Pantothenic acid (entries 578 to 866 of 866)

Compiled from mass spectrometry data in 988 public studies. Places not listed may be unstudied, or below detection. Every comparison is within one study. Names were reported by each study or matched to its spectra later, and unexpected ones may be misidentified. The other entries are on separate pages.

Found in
• cultured cells (Yarrowia lipolytica); 1 study
• leaf (Zea mays); 1 study
• rhizosphere soil (microbial community); 1 study
• fermented mung bean sour liquid (microbial community with Vigna radiata); 1 study
• salt marsh sediment (microbial community); 1 study
• grassland soil (microbial community); 1 study
• pasture forage (microbial community); 1 study
• compost (microbial community); 1 study
• forest soil (microbial community); 1 study
• aerobic granular sludge (microbial community); 1 study
• soil (microbial community with Glycine max); 1 study
• enrichment culture (microbial community); 1 study
• anammox biofilm (microbial community); 1 study
• facial skin (microbial community with Mus musculus); 1 study
• rhizosphere soil (microbial community with Saposhnikovia divaricata); 1 study
• rhizosphere soil (microbial community with Solanum lycopersicum); 1 study
• rhizosphere soil (microbial community with Solanum lycopersicum with Ralstonia solanacearum); 1 study
• rhizosphere soil (microbial community with Zea mays); 1 study
• rhizosphere soil (microbial community with Carthamus tinctorius); 1 study
• compost (microbial community with Agaricus bisporus); 1 study
• fermented soybean (microbial community with Glycine max); 1 study
• fermented vegetable (microbial community with Brassica napus with Allium chrysanthum); 1 study
• kefir (microbial community with Bos taurus); 1 study
• supragingival dental plaque (microbial community with Homo sapiens); 1 study
• stinky tofu brine (microbial community with Glycine max); 1 study
• hindgut (microbial community with Bombus terrestris); 1 study
• rhizosphere soil (microbial community with Arachis hypogaea); 1 study
• rhizosphere soil (microbial community with Glycine max); 1 study

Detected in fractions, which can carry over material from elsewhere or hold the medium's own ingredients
• cultured cells, culture medium (Saccharomyces cerevisiae); 3 studies
• cultured cells, culture medium (Enterococcus faecalis); 2 studies
• cultured cells, culture medium (Enterococcus faecium); 2 studies
• cultured cells, culture medium (Escherichia coli); 2 studies
• seawater, dissolved fraction (microbial community); 2 studies
• coral reef seawater, dissolved fraction (microbial community); 2 studies
• cultured cells, culture medium (Acinetobacter lwoffii); 1 study
• cultured cells, culture medium (Akkermansia muciniphila); 1 study
• cultured cells, extracellular vesicles (Alicyclobacillus acidoterrestris); 1 study
• cell suspension culture, soluble fraction (Arabidopsis thaliana); 1 study
• cultured cells, culture medium (Aspergillus fumigatus); 1 study
• cultured cells, culture medium (Bacillus sp. HC-1); 1 study
• cultured cells, extracellular vesicles (Bacillus subtilis); 1 study
• cultured cells, culture medium (Bacillus subtilis); 1 study
• cultured cells, culture medium (Bifidobacterium longum); 1 study
• root apoplastic fluid, culture medium (Brassica rapa with Pseudomonas sp.); 1 study
• duodenum, mucus (Camelus bactrianus); 1 study
• jejunum, mucus (Camelus bactrianus); 1 study
• ileum, mucus (Camelus bactrianus); 1 study
• flower, culture medium (Dendrobium officinale); 1 study
• leaf, nanovesicles (Eruca vesicaria subsp. sativa); 1 study
• cultured cells, cell extract (Escherichia coli); 1 study
• cultured cells, outer membrane vesicles (Escherichia coli); 1 study
• culture medium (Escherichia coli); 1 study
• cell lysate, cell extract (Escherichia coli); 1 study
• cultured cells, culture medium (Gordonia sp. HAEJ-1); 1 study
• seawater, dissolved metabolites (Gorgonia ventalina); 1 study
• fruit, extracellular vesicles (Hippophae rhamnoides); 1 study
• PANC-1 cells, culture medium (Homo sapiens); 1 study
• Ect1/E6E7 cells, culture medium (Homo sapiens); 1 study
• Ect1/E6E7 cells, culture medium (Homo sapiens with Acinetobacter lwoffii); 1 study
• urine, extracellular vesicles (Homo sapiens); 1 study
• glioblastoma stem cells, culture medium (Homo sapiens); 1 study
• glioblastoma stem cells, culture medium (Homo sapiens with Rattus norvegicus); 1 study
• adipocytes, culture medium (Homo sapiens); 1 study
• gastric cancer organoids, culture medium (Homo sapiens); 1 study
• Caco-2 cells, culture medium (Homo sapiens); 1 study
• HepG2 cells, culture medium (Homo sapiens); 1 study
• HCE-T cells, culture medium (Homo sapiens); 1 study
• red blood cells, erythrocytes (Homo sapiens); 1 study
• cultured cells, culture medium (Klebsiella aerogenes); 1 study
• cultured cells, culture medium (Lacticaseibacillus rhamnosus); 1 study
• cultured cells, culture medium (Lactobacillus rhamnosus); 1 study
• cultured cells, outer membrane vesicles (Lactococcus lactis); 1 study
• cultured cells, culture medium (Leucobacter sp. HA-1 with Bacillus sp. HC-1); 1 study
• cultured cells, culture medium (Leucobacter sp. HA-1 with Gordonia sp. HAEJ-1); 1 study
• cultured cells, culture medium (Limosilactobacillus fermentum); 1 study
• root exudate, culture medium (Medicago sativa); 1 study
• cultured cells, culture medium (Microcystis aeruginosa); 1 study
• cultured cells, culture medium (Micromonas pusilla); 1 study
• cultured cells, culture medium (Morganella morganii); 1 study
• proximal colon, mucus (Mus musculus); 1 study
• mid colon, mucus (Mus musculus); 1 study
• distal colon, mucus (Mus musculus); 1 study
• bone marrow-derived macrophages, culture medium (Mus musculus); 1 study
• MSIE cells, culture medium (Mus musculus); 1 study
• mammary epithelial organoids, culture medium (Mus musculus); 1 study
• mammary gland, culture medium (Mus musculus); 1 study
• adipocytes differentiated from stromal vascular cells, culture medium (Mus musculus); 1 study
• root, root exudates (Musa acuminata); 1 study
• cultured cells, culture medium (Myxococcus xanthus); 1 study
• seawater, dissolved metabolites (Plexaura homomalla); 1 study
• seawater, dissolved metabolites (Porites astreoides); 1 study
• cultured cells, culture medium (Prochlorococcus marinus); 1 study
• cultured cells, culture medium (Proteus mirabilis); 1 study
• cultured cells, culture medium (Providencia stuartii); 1 study
• root, root exudate (Prunus persica); 1 study
• cultured cells, culture medium (Pseudarthrobacter oxydans); 1 study
• seawater, dissolved metabolites (Pseudodiploria strigosa); 1 study
• hydroponic culture solution, root exudates (Pseudostellaria heterophylla); 1 study
• hydroponic culture solution, root exudates (Pseudostellaria heterophylla with Peucedanum praeruptorum); 1 study
• seawater, dissolved metabolites (Ramicrusta textilis); 1 study
• brain organoids, culture medium (Rattus norvegicus); 1 study
• cultured cells, culture medium (Rhizopus microsporus); 1 study
• cultured cells, culture medium (Saccharomyces cerevisiae with Weissella confusa); 1 study
• seawater, dissolved metabolites (Siderastrea siderea); 1 study
• cultured cells, culture medium (Sphingomonas montis); 1 study
• cultured cells, culture medium (Staphylococcus aureus); 1 study
• cultured cells, culture medium (Staphylococcus epidermidis); 1 study
• cultured cells, culture medium (Staphylococcus saprophyticus); 1 study
• cultured cells, culture medium (Streptomyces sp. HU2014); 1 study
• cultured cells, culture medium (Thalassiosira pseudonana); 1 study
• cultured cells, culture medium (Thalassiosira pseudonana with Ruegeria pomeroyi); 1 study
• cultured cells, culture medium (Thalassiosira pseudonana with Stenotrophomonas sp. SKA14); 1 study
• cultured cells, culture medium (Thalassiosira pseudonana with Polaribacter dokdonensis); 1 study
• cultured cells, culture medium (Trypanosoma congolense); 1 study
• culture medium (Trypanosoma congolense); 1 study
• cultured cells, culture medium (Weissella confusa); 1 study
• root exudates (Zostera marina); 1 study
• synthetic bacterial community culture, culture medium (microbial community); 1 study
• gut microbiome culture, culture medium (microbial community); 1 study
• seawater, dissolved metabolites (microbial community); 1 study
• industrial wastewater, cell-free filtrate (microbial community); 1 study
• deep seawater, dissolved organic matter (microbial community); 1 study
• hydrothermal vent fluid, dissolved organic matter (microbial community); 1 study
• biological soil crust, soil water (microbial community); 1 study
• coral reef seawater, dissolved organic matter (microbial community); 1 study

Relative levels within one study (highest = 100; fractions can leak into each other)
• Camelus bactrianus: ileum mucus 100, jejunum mucus 84, duodenum mucus 20

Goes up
• influenza A H1N1 (WSN) infection vs mock — human A549 lung adenocarcinoma cells — 2.4-fold (n=6)
• 10 mM lactic acid vs control medium (12 days) — human T cells expanded in culture from peripheral blood mononuclear cells after anti-CD3/CD28 activation — 1.9-fold (n=4)
• ketogenic diet vs chow, at baseline (0 h) — blood serum of mice — 2.3-fold (n=5)
• high-fat diet (NAFLD) vs standard chow, 12 weeks — blood serum of male C57BL/6 mice — 1.5-fold (n=9)
• after maximal exercise vs at rest, untrained men — venous blood serum of healthy adult men — 2.5-fold (n=7)
• after maximal exercise vs at rest, endurance athletes — venous blood serum of healthy adult men — 2-fold (n=11)
• after maximal exercise vs at rest, natural bodybuilders — venous blood serum of healthy adult men — 2.1-fold (n=9)
• after maximal exercise vs at rest, sprinters — venous blood serum of healthy adult men — 2.4-fold (n=8)
• natural bodybuilders vs untrained men, at rest — venous blood serum of healthy adult men — 1.8-fold (n=7)
• high-fat diet vs normal diet, both with LPS — blood serum of LPS-treated mice — 1.6-fold (n=6)
• constant light vs normal light, both on a Western diet — portal vein serum of mice with western diet-induced MASH — 1.7-fold (n=6)
• intratracheal LPS (8 h) vs saline — serum of male C57BL/6 mice — 2.2-fold (n=5)
• critical vs asymptomatic COVID-19 — serum of adult COVID-19 patients without major comorbidities — 1.6-fold (n=5)
• high humidity (7 days) vs standard humidity — serum of male Sprague-Dawley rats — 1.9-fold (n=6)
• tumour vs adjacent normal tissue, patients over 65 — breast tissue from women with hormone receptor-positive invasive breast cancer — 1.7-fold (n=9)
• 200 µM resveratrol (4 h) vs untreated — myotubes differentiated in culture from mouse C2C12 myoblasts — 2.1-fold (n=3)
• 12 h activation vs naive (0 h) — splenic CD8+ T cells from 8-week-old C57BL/6J mice, cultured in vitro — 2.9-fold (n=3)
• 24 h activation vs naive (0 h) — splenic CD8+ T cells from 8-week-old C57BL/6J mice, cultured in vitro — 5.1-fold (n=3)
• Lactobacillus xujianguonis HT111-2 vs no treatment, both with DSS colitis — cecal contents of female C57BL/6N mice — 1.6-fold (n=6)
• Lactobacillus xujianguonis 06-2 vs no treatment, both with DSS colitis — cecal contents of female C57BL/6N mice — 2.6-fold (n=6)
• broth after Fusobacterium mortiferum growth vs uninoculated broth — brain heart infusion broth culture medium of Fusobacterium mortiferum ATCC 25557 — 2.3-fold (n=4)
• Leucobacter sp. HA-1 grown vs uninoculated, in medium with Gordonia sp. HAEJ-1 lysate — culture supernatant of 1/10 LB medium supplemented with Gordonia sp. HAEJ-1 cell-lysate supernatant — 1.8-fold (n=3)
• 15 ppt vs 1 ppt salinity, both with 100 µg/L norfloxacin — cells of the halotolerant microalga Chlorella sp. AMC-2 grown in synthetic aquaculture wastewater with 100 µg/L norfloxacin — 2.4-fold (n=3)
• Sphingomonas paucimobilis-conditioned vs uninoculated LB medium — LB broth culture supernatant for Sphingomonas paucimobilis — 1.8-fold (n=3)
• zinc stress vs untreated — Streptococcus pneumoniae D39 cells grown in chemically defined medium — 1.9-fold (n=6)
• spxB mutant vs wild type — Streptococcus pneumoniae D39 cells grown in chemically defined medium — 2.7-fold (n=6)
• spxB lctO double mutant vs wild type — Streptococcus pneumoniae D39 cells grown in chemically defined medium — 3.4-fold (n=6)
• acetate vs glucose as carbon source — Escherichia coli K-12 cells grown in shake flasks — 12-fold (n=3)
• fumarate vs glucose as carbon source — Escherichia coli K-12 cells grown in shake flasks — 23-fold (n=3)
• galactose vs glucose as carbon source — Escherichia coli K-12 cells grown in shake flasks — 12-fold (n=3)
• glucosamine vs glucose as carbon source — Escherichia coli K-12 cells grown in shake flasks — 3.2-fold (n=3); this study has 7 more such comparisons
• MIT9313 (LLIV) vs MIT9301 (HLII), both at 10 µmol photons/m2/s — spent culture medium of axenic Prochlorococcus cultures — 15-fold (n=3)
• 15 min nitrogen starvation vs before starvation — wild-type Schizosaccharomyces pombe 972 h- cells grown in EMM2 medium — 2.3-fold (n=3)
• 30 min nitrogen starvation vs before starvation — wild-type Schizosaccharomyces pombe 972 h- cells grown in EMM2 medium — 2.2-fold (n=3)
• 60 min nitrogen starvation vs before starvation — wild-type Schizosaccharomyces pombe 972 h- cells grown in EMM2 medium — 2-fold (n=3)
• live P. distasonis culture vs heat-killed inoculum (24 h in BHI) — BHI culture supernatant of Parabacteroides distasonis NSP007 — 8.7-fold (n=3)
• 3 h UV-B vs control light, at 5 h — Mesotaenium endlicherianum SAG 12.97 cells grown on solid medium — 1.8-fold (n=3)
• 3 h UV-B vs control light, at 6 h — Mesotaenium endlicherianum SAG 12.97 cells grown on solid medium — 2-fold (n=3)
• elevated temperature vs ambient, inferior spikelets at 15 days after flowering — dehulled developing grains from inferior spikelets of field-grown rice — 1.6-fold (n=6)
• 1% mucin in drinking water (1 month) vs normal water — feces of male C57BL/6N mice — 1.6-fold (n=5)
• 12 months vs 6 months, vaginally delivered non-allergic infants — feces of human infants at risk of allergy — 1.8-fold (n=39)
• doxorubicin (5 mg/kg weekly, 5 weeks) vs saline — feces of male C57BL/6 mice — 2-fold (n=8)
• bacterial colonization vs germ-free, at 9 weeks — feces of gnotobiotic C57BL/6J mice — 11-fold (n=4)
• yeast colonization vs germ-free, at 9 weeks — feces of gnotobiotic C57BL/6J mice — 1.6-fold (n=4)
• bacteria plus yeast colonization vs germ-free, at 9 weeks — feces of gnotobiotic C57BL/6J mice — 7.6-fold (n=4)
• bacteria plus yeasts vs yeasts alone, at 4 weeks — feces of gnotobiotic C57BL/6J mice — 2.2-fold (n=3)
• white vs full red stage, FaCMT3 mutant fruit — fruit of cultivated strawberry (Fragaria x ananassa 'Benihoppe') — 3-fold (n=6)
• PRODH knockdown vs scrambled shRNA, naive state (RSeT) — human H9 embryonic stem cells — 1.7-fold (n=6)
• PRODH knockdown vs scrambled shRNA, primed state — human H9 embryonic stem cells — 1.9-fold (n=6)
• mevastatin (2 h) vs DMSO vehicle — human Hep-G2 hepatoblastoma cells — 1.6-fold (n=4)
• erastin vs no erastin, both in glucose-free medium (14 h) — human HSC-3 oral squamous cell carcinoma cells — 2.1-fold (n=5)
• L4 larvae (from dolphin) vs L3 larvae (from hake) — whole larvae of the parasitic nematode Anisakis simplex — 1.8-fold (n=4)
• 48 h re-watering vs 96 h PEG-6000 osmotic stress — leaves of Zea mays B73 seedlings — 1.7-fold (n=3)
• virulent Psm ES4326 vs mock infiltration (48 h), local leaves — infiltrated local rosette leaves of 4-5-week-old Arabidopsis thaliana Col-0 plants — 7-fold (n=6)
• cultivar Hopi Red Dye vs Golden Giant — leaves of 2-month-old greenhouse-grown Amaranthus cruentus plants — 1.8-fold (n=3)
• P. infestans 96 hpi vs before inoculation, susceptible cultivar Favorita — leaves of potato (Solanum tuberosum) plantlets — 2.5-fold (n=6)
• P. syringae DC3000 vs mock (72 h), med16 mutant — leaves of 5-week-old Arabidopsis thaliana plants (Col-0 background) — 1.6-fold (n=4)
• P. syringae DC3000 vs mock (72 h), cdk8 mutant — leaves of 5-week-old Arabidopsis thaliana plants (Col-0 background) — 2.5-fold (n=4)
• med16 mutant vs wild type, both 72 h after P. syringae infection — leaves of 5-week-old Arabidopsis thaliana plants (Col-0 background) — 1.5-fold (n=4)
• cdk8 mutant vs wild type, both 72 h after P. syringae infection — leaves of 5-week-old Arabidopsis thaliana plants (Col-0 background) — 1.5-fold (n=4)
• heat stress (39 °C, 10 h/day, 7 days) vs normal temperature, both with saline gavage — liver of 8-week-old Kunming mice — 1.6-fold (n=3)
• lethal-dose etomidate vs control — right hepatic lobe of mice — 2.6-fold (n=5)
• LPS-induced acute lung injury vs PBS — lung tissue of mice — 1.8-fold (n=10)
• 2 mM butyrate (2 days) vs untreated — immortalized mouse small intestinal epithelial (MSIE) cells — 2.4-fold (n=4)
• browning-resistant Yanshanzaofeng vs browning-susceptible Yanlong, after 6 months at 2 °C — kernels of Chinese chestnut (Castanea mollissima) nuts stored at 2 °C — 1.7-fold (n=3)
• Ralstonia solanacearum inoculated vs uninoculated, both at 25 °C — rhizosphere soil of tomato (Solanum lycopersicum) plants — 2.7-fold (n=6)
• Ralstonia solanacearum inoculated vs uninoculated, both at 35 °C — rhizosphere soil of tomato (Solanum lycopersicum) plants — 2.9-fold (n=6)
• apple orchard intercropping at Lijiang vs soybean–safflower rotation at Chenghai — rhizosphere soil of flowering safflower (Carthamus tinctorius) in field plots in Yunnan — 2.1-fold (n=6)
• October (5 °C soil, cold acclimation) vs September (20 °C soil), cv. Blue Moon — roots of field-grown Medicago sativa (alfalfa) on saline-alkali soil — 2.7-fold (n=4)
• cv. Zhaodong vs cv. Blue Moon, September (20 °C soil) — roots of field-grown Medicago sativa (alfalfa) on saline-alkali soil — 5.4-fold (n=4)
• tea intercropping vs monocropping, fourth sampling — roots of Paeonia lactiflora (white peony) plants — 5.1-fold (n=3)
• 1 d rewatering after drought vs drought, cultivar Ganon 3 — roots of alfalfa (Medicago sativa) seedlings — 2.2-fold (n=6)
• 5 d rewatering after drought vs drought, cultivar Ganon 3 — roots of alfalfa (Medicago sativa) seedlings — 3.7-fold (n=6)
• 1 d rewatering after drought vs drought, cultivar WL168 — roots of alfalfa (Medicago sativa) seedlings — 3.5-fold (n=6)
• 5 d rewatering after drought vs drought, cultivar WL168 — roots of alfalfa (Medicago sativa) seedlings — 1.9-fold (n=6)
• lactating cows vs growing heifers, normal period — rumen fluid of lactating Holstein cows vs rumen fluid of Holstein growing heifers — 2.2-fold (n=6)
• Gorgonia ventalina exudates vs seawater incubated without organisms — dissolved metabolites solid-phase extracted from 0.2 µm-filtered Caribbean seawater after 8 h incubation in tanks — 4.6-fold (n=3)
• Plexaura homomalla exudates vs seawater incubated without organisms — dissolved metabolites solid-phase extracted from 0.2 µm-filtered Caribbean seawater after 8 h incubation in tanks — 2.7-fold (n=4)
• glutinous cultivar GJH1 vs non-glutinous cultivar BTx623 — developing grains of Sorghum bicolor 32 days after flowering — 2.2-fold (n=3)
• high-protein low-oil substitution line vs Suinong14 — seeds of Glycine max at late maturity (100 days) — 1.9-fold (n=6)
• high-fat diet vs standard diet, NQO1 transgenic — skeletal muscle of adult male C57BL/6J mice — 1.5-fold (n=5)
• 15 days vs 0 days of fermentation — Changsha stinky tofu fermentation brine — 3.4-fold (n=6)
• 30 days vs 0 days of fermentation — Changsha stinky tofu fermentation brine — 2.9-fold (n=6)
• super-premium vs standard quality wines — experimental Cabernet Sauvignon red wines from Chilean vineyards — 1.7-fold (n=7)

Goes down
• 18-month-old vs 2-month-old — knee articular cartilage of wild-type male mice — 2.7-fold (n=6)
• LPS (4 h) then ATP (30 min) vs unstimulated, wild type — culture supernatant of mouse bone marrow-derived macrophages — 2.1-fold (n=8)
• LPS (4 h) then ATP (30 min) vs unstimulated, Nlrp3 knockout — culture supernatant of mouse bone marrow-derived macrophages — 2.5-fold (n=8)
• chronic alcohol feeding (8 weeks) vs pair-fed ethanol-free diet — brain (without cerebellum and brainstem) of adult male C57BL/6J mice — 1.8-fold (n=6)
• high-fat diet vs normal chow, both under normal light/dark cycle — cecal contents of male C57BL/6J mice — 2.1-fold (n=6)
• low florfenicol vs none, both with PLA microplastics — Auxenochlorella pyrenoidosa cells from 60-day co-cultures with lake-water bacteria — 1.7-fold (n=3)
• saline-alkali stress (pH 8.5, 0.5% NaCl) vs normal medium — colonies of Bacillus siamensis BT-9-1 grown on YM agar — 2.8-fold (n=3)
• sertraline 4900 µg/L (24 h) vs DMSO solvent control — cultured cells of the green microalga Raphidocelis subcapitata — 1.8-fold (n=4)
• uric acid (6400 µmol/L, 48 h) vs MRS medium alone — conditioned MRS medium of Lacticaseibacillus rhamnosus M2b cultures — 7.1-fold (n=6)
• confrontation culture with fungal pathogen vs KH13 grown alone — mycelium of Streptomyces strain KH13 (Streptomyces virginiae) scraped from CPDA plates — 1.7-fold (n=3)
• nitrogen stress vs nutrient replete — cultured cells of the coccolithophore Gephyrocapsa oceanica RCC1303 — 4.7-fold (n=3)
• pooled human serum vs RPMI 1640 medium — cells of Streptococcus pyogenes strain HKU419 (M1T1) — 8.6-fold (n=6)
• pooled human serum vs RPMI 1640 medium — cells of Streptococcus pyogenes strain 5448 (M1T1) — 5.4-fold (n=6)
• pooled human serum vs RPMI 1640 medium — cells of Streptococcus pyogenes strain SP444 (M4) — 3.4-fold (n=6)
• pooled human serum vs RPMI 1640 medium — cells of Streptococcus pyogenes strain PS006 (M28) — 5.7-fold (n=6)
• pooled human serum vs RPMI 1640 medium — cells of Streptococcus pyogenes strain PS003 (M77) — 15-fold (n=6)
• manganese stress vs untreated — Streptococcus pneumoniae D39 cells grown in chemically defined medium — 1.7-fold (n=6)
• definitive endoderm vs pluripotent stem cells, wild type — definitive endoderm cells differentiated from human pluripotent stem cells vs human pluripotent stem cells — 2.1-fold (n=8)
• 90 vs 30 days after pollination — embryos of developing Juglans mandshurica fruit — 2.8-fold (n=3)
• capsaicin (4 weeks) vs placebo — feces of specific pathogen-free mice — 2.5-fold (n=6)
• DSS-induced colitis vs healthy — feces of mice — 4.2-fold (n=9)
• DSS-induced colitis vs untreated control — feces of adult C57BL/6J mice — 4.2-fold (n=8)
• antibiotic treatment vs untreated — feces of female C57BL/6J mice — 11-fold (n=8)
• 24 h vs 1 h of fermentation — mung bean sour liquid, a traditionally fermented food — 2-fold (n=6)
• myocardial ischemia-reperfusion (infarct border zone) vs sham — left ventricular myocardium of male C57BL/6J mice — 1.6-fold (n=8)
• 3-bromopyruvate (2 h) vs water vehicle — human Hep-G2 hepatoblastoma cells — 1.9-fold (n=4)
• 2.5 mM metformin vs untreated (24 h), both in 5 mM glucose — human HepG2 hepatocellular carcinoma cells — 3.4-fold (n=6)
• 2.5 mM metformin vs untreated (48 h), both in 5 mM glucose — human HepG2 hepatocellular carcinoma cells — 4.8-fold (n=6)
• 2.5 mM metformin vs untreated (12 h), both without glucose — human HepG2 hepatocellular carcinoma cells — 2.1-fold (n=6)
• glucose-free vs 5 mM glucose medium (24 h) — human HepG2 hepatocellular carcinoma cells — 2-fold (n=6)
• glucose-free vs 5 mM glucose for 48 h after 24 h metformin — human HepG2 hepatocellular carcinoma cells — 1.6-fold (n=5)
• loquat honey vs loquat nectar — mature loquat (Eriobotrya japonica) honey made by honey bees vs floral nectar of loquat (Eriobotrya japonica) — 2.3-fold (n=3)
• CHML knockout vs parental — human Huh7 hepatocellular carcinoma cells — 3.5-fold (n=6)
• hyperosmotic 480 mOsm vs 280 mOsm control (24 h) — human IOBA-NHC conjunctival epithelial cells — 2.1-fold (n=5)
• ccRCC tumour vs adjacent normal kidney — surgically resected human kidney tissue from clear cell renal cell carcinoma patients — 3.7-fold (n=11)
• unilateral ischemia-reperfusion vs sham surgery (day 10) — kidney of adult male C57BL/6 mice — 4-fold (n=4)
• ino80 mutant vs wild type, 6 h after Botrytis cinerea inoculation — leaves of 5-6-week-old Arabidopsis thaliana plants — 1.7-fold (n=6)
• PEG-6000 osmotic stress (96 h) vs before treatment — leaves of Zea mays B73 seedlings — 1.8-fold (n=3)
• esca chlorotic leaves vs healthy vines — leaves of field-grown Vitis vinifera 'Malvasia Fina' vines — 1.7-fold (n=6)
• 5 days of storage at 7 °C vs just after cutting, fast-browning cultivar — fresh-cut leaf midribs of iceberg lettuce (Lactuca sativa) — 2.5-fold (n=5)
• niacin-free diet vs normal diet, both with GNE-617 — subcutaneous xenograft tumors of human Lu-139 small cell lung cancer cells in NOG mice — 2.5-fold (n=4)
• GNE-617 vs untreated, both on niacin-free diet — subcutaneous xenograft tumors of human Lu-139 small cell lung cancer cells in NOG mice — 6.5-fold (n=4)
• 6 months vs 0 months of storage at 2 °C, cultivar Yanlong — kernels of Chinese chestnut (Castanea mollissima) nuts stored at 2 °C — 2.4-fold (n=3)
• PDAC tumor vs non-tumor pancreatic tissue — pancreatic tissue from patients with pancreatic ductal adenocarcinoma — 1.6-fold (n=33)
• embryonic day 19.5 vs 15.5 — placenta of mouse embryos in late gestation — 1.6-fold (n=6)
• Hi-MYC vs wild type, both on control diet — dorsolateral prostate lobes of 24-week-old FVB mice — 2.6-fold (n=6)
• Hi-MYC vs wild type, both on high-fat diet — dorsolateral prostate lobes of 24-week-old FVB mice — 2-fold (n=6)
• LPS (1 µg/ml, 24 h) vs vehicle — mouse RAW 264.7 macrophage cells — 1.8-fold (n=7)
• LPS (100 ng/ml, 24 h) vs untreated — polar metabolite extracts of mouse RAW 264.7 macrophage cells — 1.7-fold (n=3)
• October (5 °C soil, cold acclimation) vs September (20 °C soil), cv. Zhaodong — roots of field-grown Medicago sativa (alfalfa) on saline-alkali soil — 3.5-fold (n=4)
• cv. Zhaodong vs cv. Blue Moon, October (5 °C soil) — roots of field-grown Medicago sativa (alfalfa) on saline-alkali soil — 1.8-fold (n=4)
• fourth vs first sampling (60 days later), tea intercropping — roots of Paeonia lactiflora (white peony) plants — 3.2-fold (n=3)
• fourth vs first sampling (60 days later), monocropping — roots of Paeonia lactiflora (white peony) plants — 42-fold (n=3)
• 7 d drought vs well watered, cultivar WL168 — roots of alfalfa (Medicago sativa) seedlings — 2.8-fold (n=6)
• 28 vs 14 days after flowering, cultivar Nipponbare — developing grains of field-grown Oryza sativa — 2.3-fold (n=4)
• 42 vs 28 days after flowering, cultivar Nipponbare — developing grains of field-grown Oryza sativa — 1.6-fold (n=4)
• 42 vs 28 days after flowering, cultivar Nongken 58 — developing grains of field-grown Oryza sativa — 1.7-fold (n=4)
• 28 vs 14 days after flowering, cultivar Qingfengai — developing grains of field-grown Oryza sativa — 2.6-fold (n=4)
• cycloleucine (40 mM, 36 h) vs untreated — porcine Sertoli cells in culture — 5-fold (n=4)
• embryonic day 27 vs embryonic day 21 — skin of female Yulin black duck embryos — 2.1-fold (n=6)
• fruiting vs vegetative stage (stem) — stems of Peucedanum praeruptorum plants — 3.7-fold (n=3)
• 60 days vs 0 days of fermentation — Changsha stinky tofu fermentation brine — 2.8-fold (n=6)
• chronic kidney disease vs healthy — human urine — 1.8-fold (n=9)
• GNE-617 (collected day 5) vs no inhibitor, both on niacin-free diet — Lu-139 small cell lung carcinoma xenograft tumours grown subcutaneously in NOG mice — 1.7-fold (n=5)
• GNE-617 (collected day 7) vs no inhibitor, both on niacin-free diet — Lu-139 small cell lung carcinoma xenograft tumours grown subcutaneously in NOG mice — 5.6-fold (n=5)

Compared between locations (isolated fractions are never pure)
• glandular trichomes vs leaves, S. habrochaites LA1777 — Solanum habrochaites — 1.7-fold higher (n=3)
• ileal vs duodenal Peyer's patches — Camelus bactrianus mucus — 4.7-fold higher (n=6)
• aeration tank vs raw water — 0.2 µm filtrate of industrial saponification wastewater from a wastewater treatment plant — 190-fold higher (n=4)
• final sedimentation tank vs contact oxidation reactor — 0.2 µm filtrate of industrial saponification wastewater from a wastewater treatment plant — 47-fold lower (n=4)
• jejunal vs duodenal Peyer's patches — Camelus bactrianus mucus — 4.2-fold higher (n=6)
• leaf vs fine root — Bromus erectus — 3.1-fold higher (n=21)
• leaf vs fine root — Geranium pratense — 2.2-fold higher (n=19)
• leaf vs fine root — Lotus corniculatus — 4.2-fold higher (n=22)
• leaf vs fine root — Medicago x varia — 5.3-fold higher (n=20); this study has 4 more such comparisons
• red blood cells vs plasma, after 10 h fasting — Homo sapiens — 1.8-fold higher (n=4)
• red blood cell fraction vs plasma — Homo sapiens — 2-fold higher (n=4)
• stem vs leaf — Vitex negundo — 4.8-fold lower (n=3)
• stem vs leaf, vegetative stage — Peucedanum praeruptorum — 3.1-fold higher (n=3)
• Sangiovese wines from Tuscany vs Sangiovese wines from Romagna — single-cultivar red wines from Vitis vinifera grapes (2016 vintage, before malolactic fermentation) — 1.6-fold lower (n=7)